Title: Metabolites in Coscinodiscus granii diatom cells infected with the oomycete Lagenisma coscinodisci

The oomycete Lagenisma coscinodisci is a parasite that enters the diatom Coscinodiscus granii and grows as hyphae within the host cytoplasm. These hyphae then turn into a sporangium that releases new swimming zoospores, and the host cell dies. Infected cultures were kept for five days in a membrane-separated two-chamber device, reaching a late stage of infection. Whole cultures were collected on filters, extracted with methanol and analysed by reverse-phase liquid chromatography–mass spectrometry in positive ion mode, with intensities normalized to cell counts.

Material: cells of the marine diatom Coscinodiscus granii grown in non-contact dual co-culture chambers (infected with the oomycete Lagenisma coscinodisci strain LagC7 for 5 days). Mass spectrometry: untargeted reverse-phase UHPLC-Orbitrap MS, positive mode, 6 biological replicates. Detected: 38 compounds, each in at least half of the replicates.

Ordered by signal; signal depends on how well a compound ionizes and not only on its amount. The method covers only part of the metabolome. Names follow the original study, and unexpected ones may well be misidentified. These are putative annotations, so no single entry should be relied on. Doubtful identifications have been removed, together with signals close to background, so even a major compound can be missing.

LPE 16:1
LPC 20:5
Dimethylsulfoniopropionate
Leucine
Valine
Phenylalanine
LPC 16:1
Tyrosine
Proline
Methionine
Glutamic acid
LPC 16:0
LPC 22:6
Hypoxanthine
LPC 18:1
CAR 2:0
LPE 20:5
Carnitine
Arg-Leu
Guanine
MG 14:0
Stearidonic acid
LPC
Adenine
Nicotinamide
Glutamine
Arg-Phe
FA 18:3
Deoxyadenosine
Cytosine
Arg-Val
Leu-Val
Asp-Leu
Leu-Leu
Arachidonic acid
DG 14:0_18:4
Xanthine
Nicotinic acid

Lysophospholipids rank highest here: lysophosphatidylethanolamine 16:1 and lysophosphatidylcholine 20:5 lead, ahead of dimethylsulfoniopropionate and free amino acids. Several arginine-containing dipeptides also appear. By this stage few host cells survive, so the extract mixes diatom and oomycete material and cannot be credited to the host alone.